Title: Metabolites annotated in Tan sheep serum by positive-mode reverse-phase LC-MS

Serum from two groups of Tan sheep lambs, aged three or six months, was deproteinised with cold methanol and acetonitrile. It was then profiled by untargeted reverse-phase liquid chromatography–mass spectrometry with positive ionisation. Compounds were annotated by matching spectra against reference libraries. The list pools the names found across both ages and gives no amounts.

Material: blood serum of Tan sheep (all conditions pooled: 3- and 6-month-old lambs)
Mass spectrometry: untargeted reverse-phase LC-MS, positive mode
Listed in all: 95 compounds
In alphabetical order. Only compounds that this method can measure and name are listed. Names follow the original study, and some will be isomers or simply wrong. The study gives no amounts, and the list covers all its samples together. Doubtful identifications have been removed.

1-Methyladenosine
1-Methylhistidine
Arginine
Betaine
Biliverdin
CAR 10:0
CAR 10:1
CAR 12:0
CAR 12:1
CAR 14:0
CAR 14:1
CAR 14:2
CAR 16:0
CAR 16:1
CAR 18:0
CAR 18:1
CAR 18:2
CAR 2:0
CAR 3:0
CAR 4:0
CAR 4:0;OH
CAR 6:0
CAR 7:0
CAR 8:0
Carnitine
Cholesterol
Cholic acid
Cortisol
Creatine
Creatinine
Cytidine
Deoxycarnitine
Deoxycytidine
DG 18:0_18:2
Dimethylarginine
Enterolactone
EPA
gamma-Glu-Leu
Glu-Phe
Glu-Val
Glutamine
Glutarylcarnitine
Glycodeoxycholic acid
Guanosine
Histidine
Hypoxanthine
Ile-Val
Indole-3-carboxaldehyde
Isoleucine
Kynurenine
Leu-Leu
LPC 14:0
LPC 15:0
LPC 16:0
LPC 16:1
LPC 17:0
LPC 17:1
LPC 18:1
LPC 18:2
LPC 18:3
LPC 20:2
LPC 20:3
LPC 20:4
LPC 20:5
LPC 22:4
LPC 22:5
LPC 22:6
LPC O-16:0
LPC O-18:1
LPC P-16:0
LPE 16:0
LPE 18:0
LPE 18:2
LPE 20:4
Lysine
Methionine
Methionine sulfoxide
N2,N2-Dimethylguanosine
N6,N6,N6-Trimethyllysine
Nicotinamide
Ornithine
PC 16:0_18:1
PC 16:0_18:2
PC 18:0_18:1
PC 18:0_18:2
Phenylacetylglycine
Pro-Hyp
Proline
SM 18:1;O2/24:1
SM 34:1;O2
Sphingosine
Taurodeoxycholic acid
Tiglylcarnitine
Tyrosine
Xanthine

Two families dominate the list. The first is a long series of acylcarnitines, running from acetylcarnitine to C18 species, which carry fatty acids into mitochondria for oxidation. The second is lysophosphatidylcholines and lysophosphatidylethanolamines. Arginine, ornithine, creatine, creatinine and dimethylarginine are also annotated, along with bile acids, cortisol and several short dipeptides.